# TG 38:0

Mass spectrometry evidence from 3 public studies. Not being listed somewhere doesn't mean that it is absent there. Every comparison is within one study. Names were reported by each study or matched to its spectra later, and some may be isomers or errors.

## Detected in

  urine (Homo sapiens)	1 study
  breast milk (Homo sapiens)	1 study
  blood plasma (Homo sapiens)	1 study